Title: Metabolites of strawberry (Fragaria × ananassa) fruit, control for FaLEC2 overexpression, negative-ion LC-MS

These are control strawberry fruit from an experiment in which the transcription factor FaLEC2 was overexpressed to study its effect on lipid metabolism. LEAFY COTYLEDON 2 is a B3-domain transcription factor best known for driving seed maturation and oil accumulation in Arabidopsis. Fruit was ground in liquid nitrogen, extracted with aqueous methanol and profiled by untargeted liquid chromatography–mass spectrometry in negative-ion mode.

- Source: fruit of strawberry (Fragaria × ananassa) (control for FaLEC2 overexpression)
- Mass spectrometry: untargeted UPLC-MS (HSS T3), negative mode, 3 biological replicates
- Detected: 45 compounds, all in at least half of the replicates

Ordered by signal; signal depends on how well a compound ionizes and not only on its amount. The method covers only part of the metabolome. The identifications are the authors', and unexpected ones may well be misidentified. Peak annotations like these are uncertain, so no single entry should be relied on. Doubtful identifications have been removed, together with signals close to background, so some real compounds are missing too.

Citric acid; Ellagic acid; Procyanidin C1; Procyanidin B3; Procyanidin B1; Malic acid; Sucrose; Galloylhexose.
Quinic acid; UDP-glucose; Tryptophan; LPE 18:3; Palmitic acid; Gluconic acid; 1-O-p-Coumaroyl-beta-D-glucose; UDP-galactose.
Succinic acid; LPC 18:2; 4-(beta-D-Glucosyloxy)benzoic acid; FA 18:2; LPE 16:0; LPC 18:3; Threonic acid; Glutamic acid.
UDP-glucuronic acid; Aspartic acid; 9,12,13-TriHOME; Abscisic acid; ADP; Stearic acid; Fructose; 3-O-p-Coumaroylquinic acid.
Digalloylglucose; Glutathione disulfide; LPE 18:1; PA 18:2_18:3; LPC 16:0; Guanosine; PA 18:3_18:3; 1-O-Cinnamoyl-beta-D-glucose.
PE 18:3_18:3; Rutin; PA 16:0_18:2; PG 18:3_18:3; PE 16:0_18:2.

Citric acid and ellagic acid lead the list, followed by the procyanidins C1, B3 and B1. Ellagic acid derives from ellagitannins, and together with galloylhexose and digalloylglucose it reflects the hydrolysable tannins of strawberry. Lysophospholipids and phospholipids rich in 18:2 and 18:3 chains are detected at lower intensity.